TG 16:0_18:2_18:3

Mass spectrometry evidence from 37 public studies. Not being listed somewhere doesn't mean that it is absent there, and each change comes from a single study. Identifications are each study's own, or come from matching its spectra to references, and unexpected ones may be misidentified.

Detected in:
- blood plasma (Homo sapiens): 5 studies
- liver (Mus musculus): 5 studies
- blood serum (Homo sapiens): 3 studies
- root (Arabidopsis thaliana): 2 studies
- shoot (Arabidopsis thaliana): 2 studies
- heart (Mus musculus): 2 studies
- colon contents (Mus musculus): 2 studies
- seed (Coffea arabica): 1 study
- peripheral blood mononuclear cells (Homo sapiens): 1 study
- breast milk (Homo sapiens): 1 study
- bone marrow-derived osteoclasts (Mus musculus): 1 study
- skin wound (Mus musculus): 1 study
- blood plasma (Mus musculus): 1 study
- skin (Mus musculus): 1 study
- colon (Mus musculus): 1 study
- milk (Mus musculus): 1 study
- colon contents (Mus musculus with Toxoplasma gondii): 1 study
- testis (Mus musculus): 1 study
- retina (Mus musculus): 1 study
- colon contents (Mus musculus with Trichinella spiralis): 1 study
- backfat (Sus scrofa): 1 study
- liver (Sus scrofa): 1 study
- larva (Tenebrio molitor): 1 study
- larva (Thitarodes xiaojinensis): 1 study
- larva (Thitarodes xiaojinensis with Ophiocordyceps sinensis): 1 study
- anther (Triticum aestivum): 1 study
- leaf (Zea mays): 1 study

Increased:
- backfat of finishing pigs | 30% DDGS diet vs control diet | 1.7× (n=6)
- interscapular brown adipose tissue of mice | high-MUFA diet vs low-fat diet, both under cold exposure with calorie restriction | 2.3× (n=5)
- liver of mice | methionine-choline deficient diet vs control diet | 4.8× (n=6)
- retinas of C57BL/6J mouse pups | oxygen-induced retinopathy vs normal development, postnatal day 15 | 1.5× (n=6)
- shoots of 14-day-old Arabidopsis thaliana seedlings grown in vitro | ire1a ire1b double mutant vs wild type, both on 0.003% DMSO mock | 1.6× (n=6)
- shoots of 14-day-old Arabidopsis thaliana seedlings grown in vitro | ire1a ire1b double mutant vs wild type, both on 100 ng/ml tunicamycin | 1.6× (n=6)

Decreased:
- anthers of wheat (Triticum aestivum) | Zadoks stage 69 vs stage 60 | 2.1× (n=6)
- osteoclasts differentiated with RANKL from mouse bone marrow-derived macrophages | Darapladib vs no inhibitor, both during 5 days of RANKL-induced osteoclast differentiation | 2× (n=5)
- colonic contents of female C57BL/6J mice | acute Toxoplasma gondii ME49 infection (day 10) vs PBS-gavaged uninfected | 6.8× (n=6)